# 17-Hydroxygeranyllinalool diterpene glycosides in shoots of Nicotiana attenuata grown in tissue culture

Nicotiana attenuata, a wild tobacco of the Utah accession, is the reference species in which the 17-hydroxygeranyllinalool diterpene glycosides (HGL-DTGs) were first catalogued in depth. These are anti-herbivore defence compounds built on a C20 diterpene backbone that carries varying numbers of hexose (glucose) and deoxyhexose (rhamnose) units, sometimes with malonyl groups. Plants raised in sterile tissue culture were frozen at harvest, and their polar extracts were profiled by reversed-phase liquid chromatography–mass spectrometry in negative ionisation mode. Each glycoside had been annotated from positive-mode spectra by its characteristic aglycone fragment.

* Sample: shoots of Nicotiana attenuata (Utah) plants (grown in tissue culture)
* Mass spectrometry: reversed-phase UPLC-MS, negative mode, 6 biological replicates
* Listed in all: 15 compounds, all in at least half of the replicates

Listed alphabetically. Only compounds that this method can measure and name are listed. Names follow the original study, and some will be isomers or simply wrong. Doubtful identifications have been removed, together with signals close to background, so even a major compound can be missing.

* Attenoside
* Lyciumoside IV
* Nicotianoside Ia or Nicotianoside Ib or Nicotianoside Ic
* Nicotianoside IIb
* Nicotianoside IIc
* Nicotianoside III
* Nicotianoside IV
* Nicotianoside V
* Nicotianoside VIa
* Nicotianoside VIIa
* Nicotianoside VIIIa
* Nicotianoside Xb or Nicotianoside Xc
* Nicotianoside Xd	found in 5 of 6
* Nicotianoside XIb or Nicotianoside XIc
* Nicotianoside XIIa or Nicotianoside XIIb

Every entry is an HGL-DTG: attenoside, lyciumoside IV and a series of nicotianosides that differ in their sugar and malonyl decoration. Entries listing several nicotianoside names are chromatographically resolved isomers with the same mass that could not be assigned individually.